Polar metabolites in nutrient-replete Heterosigma akashiwo raphidophyte cells (negative-ion targeted LC-MS)

The bloom-forming raphidophyte Heterosigma akashiwo was grown in nutrient-replete L1 seawater medium and harvested in exponential phase. Filtered cells were extracted with cold solvent. Known metabolites were then quantified per cell by targeted LC-MS/MS in negative-ion mode. The cultures contained a single alga but were not axenic.

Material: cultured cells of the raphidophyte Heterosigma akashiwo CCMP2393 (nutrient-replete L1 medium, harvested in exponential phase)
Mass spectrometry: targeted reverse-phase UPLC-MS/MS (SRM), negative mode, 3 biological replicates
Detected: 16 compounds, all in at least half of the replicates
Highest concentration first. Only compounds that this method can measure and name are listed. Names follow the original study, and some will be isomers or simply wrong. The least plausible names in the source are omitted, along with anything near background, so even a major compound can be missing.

1. Inosine
2. IMP
3. AMP
4. Succinic acid
5. Ketoleucine
6. 3-Methyl-2-oxovaleric acid
7. NAD+
8. Citric acid
9. Aspartic acid
10. 2-Oxoglutaric acid
11. Fructose 1,6-bisphosphate
12. Orotic acid
13. N-Acetylglutamic acid
14. Adenine
15. Dihydroxyacetone phosphate
16. Xanthine

Purine nucleotides and nucleosides lead the list: inosine, IMP and AMP. The branched-chain keto acids ketoleucine and 3-methyl-2-oxovalerate also rank high; these are the transamination products of leucine and isoleucine.